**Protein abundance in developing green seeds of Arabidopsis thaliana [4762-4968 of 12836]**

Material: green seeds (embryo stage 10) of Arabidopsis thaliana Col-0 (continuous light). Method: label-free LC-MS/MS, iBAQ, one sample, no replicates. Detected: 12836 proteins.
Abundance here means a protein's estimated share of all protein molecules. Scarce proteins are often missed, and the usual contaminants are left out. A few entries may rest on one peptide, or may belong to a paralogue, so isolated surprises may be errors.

| symbol | description | amount (ppm) |
| --- | --- | --- |
| At5g38890 | At5g38890 | 13 |
| IQD29 | Protein IQ-DOMAIN 29 | 13 |
| emb1129 |  | 13 |
| At1g23180 | ARM repeat superfamily protein | 13 |
| AHL2 | AT-hook motif nuclear-localized protein 2 | 13 |
| At3g04930 | Probable transcription factor At3g04930 | 13 |
| At3g28760 | 3-dehydroquinate synthase | 13 |
| HCF101 | Fe-S cluster assembly factor HCF101, chloroplastic | 13 |
| SRK2A | Serine/threonine-protein kinase SRK2A | 13 |
| At5g16150 | Plastidic glucose transporter 4 | 13 |
| NAT5 | Nucleobase-ascorbate transporter 5 | 13 |
| At4g08280 | Glutaredoxin-like protein | 13 |
| RPN9A | 26S proteasome non-ATPase regulatory subunit 13 homolog A | 13 |
| AT1G50120 |  | 13 |
| AN | C-terminal binding protein AN | 13 |
| SGS3 | Protein SUPPRESSOR OF GENE SILENCING 3 | 13 |
| KIN14M | Kinesin-like protein KIN-14M | 13 |
| At5g40080 | Uncharacterized protein | 13 |
| At5g11500 | NFACT RNA-binding domain-containing protein | 13 |
| At5g64090 | Hyccin | 13 |
| At1g52540 | non-specific serine/threonine protein kinase | 12 |
| KNAT7 | Homeobox protein knotted-1-like 7 | 12 |
| HEXO2 | Beta-hexosaminidase 2 | 12 |
| At1g66855 | Carbohydrate-binding X8 domain superfamily protein | 12 |
| UTR3 | UDP-galactose/UDP-glucose transporter 3 | 12 |
| At3g62140 | FAM192A/Fyv6 N-terminal domain-containing protein | 12 |
| At1g53760 | (thale cress) hypothetical protein | 12 |
| PRP31 | U4/U6 small nuclear ribonucleoprotein Prp31 homolog | 12 |
| RGGA | RGG repeats nuclear RNA binding protein A | 12 |
| CSU1 | E3 ubiquitin-protein ligase CSU1 | 12 |
| SRF8 | Protein STRUBBELIG-RECEPTOR FAMILY 8 | 12 |
| FKBP53 | Peptidyl-prolyl cis-trans isomerase FKBP53 | 12 |
| MAA3 | Probable helicase MAGATAMA 3 | 12 |
| AAP19-1 | AP-1 complex subunit sigma-1 | 12 |
| DLD | D-lactate dehydrogenase [cytochrome], mitochondrial | 12 |
| CDKA-1 | Cyclin-dependent kinase A-1 | 12 |
| FTRA1 | Ferredoxin-thioredoxin reductase subunit A1, chloroplastic | 12 |
| FTIP3 | FT-interacting protein 3 | 12 |
| AT3G23700 |  | 12 |
| At1g06960 | U2 small nuclear ribonucleoprotein B'' 2 | 12 |
| UPL1 | E3 ubiquitin-protein ligase UPL1 | 12 |
| PME1 | Pectinesterase 1 | 12 |
| At5g15640 | Mitochondrial substrate carrier family protein | 12 |
| PFK7 | ATP-dependent 6-phosphofructokinase 7 | 12 |
| At3g26140 | Cellulase (Glycosyl hydrolase family 5) protein | 12 |
| CAM1 |  | 12 |
| At2g36670 | Peptidase A1 domain-containing protein | 12 |
| SYP121 | Syntaxin-121 | 12 |
| RPL24C | Probable ribosome biogenesis protein RLP24 | 12 |
| PEX1 | Peroxisomal ATPase PEX1 | 12 |
| At2g20560 | J domain-containing protein | 12 |
| MOS4 | Pre-mRNA-splicing factor SPF27 homolog | 12 |
| FTSH10 | ATP-dependent zinc metalloprotease FTSH 10, mitochondrial | 12 |
| MTERF4 | Transcription termination factor MTERF4, chloroplastic | 12 |
| At5g42770 | (thale cress) hypothetical protein | 12 |
| BGAL17 | Beta-galactosidase 17 | 12 |
| NRPB10 | DNA-directed RNA polymerases II, IV and V subunit 10 | 12 |
| UBC16 | Probable ubiquitin-conjugating enzyme E2 16 | 12 |
| At3g21360 | Clavaminate synthase-like protein At3g21360 | 12 |
| At5g27490 | Protein YIP | 12 |
| PPD3 | PsbP domain-containing protein 3, chloroplastic | 12 |
| BFRUCT4 | Acid beta-fructofuranosidase 4, vacuolar | 12 |
| PU1 | Pullulanase 1, chloroplastic | 12 |
| UGT89B1 | Flavonol 3-O-glucosyltransferase UGT89B1 | 12 |
| At5g05360 | At5g05360 | 12 |
| rpoB | DNA-directed RNA polymerase subunit beta | 12 |
| At5g09880 | Splicing factor-like protein | 12 |
| ERDJ3A | DnaJ protein ERDJ3A | 12 |
| At4g23730 | glucose-6-phosphate 1-epimerase | 12 |
| At5g39590 | (thale cress) hypothetical protein | 12 |
| CAR8 | Protein C2-DOMAIN ABA-RELATED 8 | 12 |
| At1g05070 | At1g05070/T7A14_6 | 12 |
| SHL | Chromatin remodeling protein SHL | 12 |
| QS | Quinolinate synthase, chloroplastic | 12 |
| NUDT7 | Nudix hydrolase 7 | 12 |
| At2g35920 | DExH-box ATP-dependent RNA helicase DExH1 | 12 |
| OSCA1.8 | Hyperosmolality-gated Ca2+ permeable channel 1.8 | 12 |
| At5g06120 | ARM repeat superfamily protein | 12 |
| At4g39970 | Haloacid dehalogenase-like hydrolase domain-containing protein At4g39970 | 12 |
| At5g14285 | TLC domain-containing protein At5g14285 | 12 |
| At1g60690 | Probable aldo-keto reductase 3 | 12 |
| TPS6 | Alpha,alpha-trehalose-phosphate synthase [UDP-forming] 6 | 12 |
| At1g07830 | Large ribosomal subunit protein uL29m | 12 |
| KIN11 | SNF1-related protein kinase catalytic subunit alpha KIN11 | 12 |
| UKL4 | Uridine kinase-like protein 4 | 12 |
| At4g38410 | At4g38410 | 12 |
| At2g38840 | Putative guanylate binding protein | 12 |
| BAC2 | Mitochondrial arginine transporter BAC2 | 12 |
| CDKF-1 | Cyclin-dependent kinase F-1 | 12 |
| AHL1 | AT-hook motif nuclear-localized protein 1 | 12 |
| At3g17460 | Uncharacterized protein | 12 |
| ACA10 | Calcium-transporting ATPase 10, plasma membrane-type | 12 |
| CXE11 | Probable carboxylesterase 11 | 12 |
| At3g57780 | Nucleolar-like protein | 12 |
| At4g24430 | Rhamnogalacturonate lyase family protein | 12 |
| ADT5 | Arogenate dehydratase 5, chloroplastic | 12 |
| NPF7.2 | Protein NRT1/ PTR FAMILY 7.2 | 12 |
| At1g63610 | Uncharacterized protein | 12 |
| At5g25770 | Alpha/beta-Hydrolases superfamily protein | 12 |
| RH35 | DEAD-box ATP-dependent RNA helicase 35 | 12 |
| VPS35C | Vacuolar protein sorting-associated protein 35C | 12 |
| At5g47540 | Putative MO25-like protein At5g47540 | 12 |
| P23-2 | Co-chaperone protein p23-2 | 12 |
| PDE338 | Protein PIGMENT DEFECTIVE 338, chloroplastic | 12 |
| PBL11 | Probable serine/threonine-protein kinase PBL11 | 12 |
| WLIM2B | LIM domain-containing protein WLIM2b | 12 |
| IP5P2 | Type I inositol polyphosphate 5-phosphatase 2 | 12 |
| At5g40640 | Transmembrane protein | 12 |
| EDD1 | Glycine--tRNA ligase, chloroplastic/mitochondrial 2 | 12 |
| At5g03430 | FAD synthase | 12 |
| At3g58180 | Deoxyhypusine hydroxylase | 12 |
| At4g29670 | Thioredoxin-like 2-2, chloroplastic | 12 |
| MUR3 | Xyloglucan galactosyltransferase MUR3 | 12 |
| At5g46620 | (thale cress) hypothetical protein | 12 |
| RER1A | Protein RER1A | 12 |
| AAAS | Aladin | 12 |
| FIM5 | Fimbrin-5 | 12 |
| At2g43880 | Pectin lyase-like superfamily protein | 12 |
| At1g16560 | Post-GPI attachment to proteins factor 3 | 12 |
| SMU2 | Suppressor of mec-8 and unc-52 protein homolog 2 | 12 |
| LTO1 | Thiol-disulfide oxidoreductase LTO1 | 12 |
| At4g16620 | WAT1-related protein At4g16620 | 12 |
| GER1 | GDP-L-fucose synthase 1 | 12 |
| TBL40 | Protein trichome birefringence-like 40 | 12 |
| At2g42230 | TBCC domain-containing protein 1 | 12 |
| PIP2-4 | Probable aquaporin PIP2-4 | 12 |
| NAP1 | Protein NAP1 | 12 |
| PER63 | Peroxidase 63 | 12 |
| At4g35905 | Protein preY, mitochondrial | 12 |
| At2g42310 | Uncharacterized protein | 12 |
| BAGP1 | BAG-associated GRAM protein 1 | 12 |
| At2g46900 | AT2G46900 protein | 12 |
| RABC2A | Ras-related protein RABC2a | 12 |
| ORRM2 | Organelle RRM domain-containing protein 2, mitochondrial | 12 |
| AHL4 | AT-hook motif nuclear-localized protein 4 | 12 |
| At2g03270 | DNA helicase | 12 |
| At4g09750 | NAD(P)-binding Rossmann-fold superfamily protein | 12 |
| EMB2761 | Threonine--tRNA ligase, chloroplastic/mitochondrial 2 | 12 |
| At4g19880 | Uncharacterized protein At4g19880 | 12 |
| At5g49930 | Uncharacterized protein At5g49930 | 12 |
| At3g58690 | Protein kinase superfamily protein | 12 |
| MORF5 | Multiple organellar RNA editing factor 5, chloroplastic/mitochondrial | 12 |
| AT5G43400 |  | 12 |
| At3g03070 | NADH dehydrogenase [ubiquinone] iron-sulfur protein 6, mitochondrial | 12 |
| SGT1A | Protein SGT1 homolog A | 12 |
| CKA3 | Casein kinase II subunit alpha-3 | 12 |
| DJ1E | DJ-1 protein homolog E | 12 |
| LHCA2 | Photosystem I chlorophyll a/b-binding protein 2, chloroplastic | 12 |
| At3g07030 | Alba DNA/RNA-binding protein | 12 |
| RPL35C | Large ribosomal subunit protein uL29x | 12 |
| NRPE1 | DNA-directed RNA polymerase V subunit 1 | 12 |
| TOR | Serine/threonine-protein kinase TOR | 12 |
| At5g48370 | HotDog ACOT-type domain-containing protein | 12 |
| At1g76870 | (thale cress) hypothetical protein | 12 |
| GLCAT14A | Beta-glucuronosyltransferase GlcAT14A | 12 |
| UGT75B1 | UDP-glycosyltransferase 75B1 | 12 |
| CAMTA5 | Calmodulin-binding transcription activator 5 | 12 |
| PIP2-6 | Probable aquaporin PIP2-6 | 12 |
| NSN1 | Guanine nucleotide-binding protein-like NSN1 | 12 |
| At1g20730 | Transport/golgi organization-like protein, putative (DUF833) | 12 |
| RDL4 | Probable cysteine protease RDL4 | 12 |
| ARR22 | Two-component response regulator ARR22 | 12 |
| TOPP1 | Serine/threonine-protein phosphatase PP1 isozyme 1 | 12 |
| At1g50920 | Nucleolar GTP-binding protein 1 | 12 |
| SCL5 | Scarecrow-like protein 5 | 12 |
| APUM5 | Pumilio homolog 5 | 12 |
| At1g47640 | BOS complex subunit TMEM147 | 12 |
| TPR4 |  | 12 |
| ARID3 | AT-rich interactive domain-containing protein 3 | 12 |
| At4g13180 | Uncharacterized protein | 12 |
| RCF3 | RNA-binding KH domain-containing protein RCF3 | 12 |
| At3g07810 | Putative RNA-binding protein | 12 |
| PP16-1 | 16 kDa phloem protein 1 | 12 |
| At5g06660 | Calcium load-activated calcium channel | 12 |
| At2g43945 | Cysteine sulfinate desulfinase/cysteine desulfurase and related enzymes | 12 |
| ASB1 | Anthranilate synthase beta subunit 1, chloroplastic | 12 |
| At3g03570 | (thale cress) hypothetical protein | 12 |
| At4g32960 | BRISC and BRCA1-A complex member 1 | 12 |
| HLP | Large ribosomal subunit protein uL14mz | 12 |
| At1g55840 | At1g55840/F14J16_2 | 12 |
| NFYC1 | Nuclear transcription factor Y subunit C-1 | 12 |
| AT4G25150 |  | 12 |
| At1g56700 | Peptidase C15, pyroglutamyl peptidase I-like protein | 12 |
| CLPF | Clp protease adapter protein ClpF, chloroplastic | 12 |
| At3g50520 | Phosphoglycerate mutase-like protein 4 | 12 |
| At1g68300 | (thale cress) hypothetical protein | 12 |
| NUDT25 | Nudix hydrolase 25 | 12 |
| CEPR2 | Receptor protein-tyrosine kinase CEPR2 | 12 |
| HSP90-4 | Heat shock protein 90-4 | 12 |
| At2g38610 | KH domain-containing protein At2g38610 | 12 |
| PRDA1 | Protein PEP-RELATED DEVELOPMENT ARRESTED 1, chloroplastic | 12 |
| OSB4 | Protein OSB4, chloroplastic | 12 |
| GPX8 | Probable glutathione peroxidase 8 | 12 |
| ACA7 | Putative calcium-transporting ATPase 7, plasma membrane-type | 12 |
| At1g32710 | Putative cytochrome c oxidase subunit 6b-like | 12 |
| At3g19310 | MAP3K protein kinase-like protein | 12 |
| CXXS1 | Thioredoxin-like protein CXXS1 | 12 |
| At5g35170 | Adenylate kinase 5, chloroplastic | 12 |
| TRX9 | Thioredoxin H9 | 12 |
| COAD | Phosphopantetheine adenylyltransferase | 12 |
| At2g18910 | Hydroxyproline-rich glycoprotein family protein | 12 |
| At1g29530 | At1g29530 | 12 |
| At4g10970 | Ribosome maturation factor | 12 |
| CYP704A2 |  | 12 |
| At4g19720 | Glycosyl hydrolase family protein with chitinase insertion domain-containing protein | 12 |
| At2g45700 | Sterile alpha motif (SAM) domain-containing protein | 12 |
| SRF7 | Protein STRUBBELIG-RECEPTOR FAMILY 7 | 12 |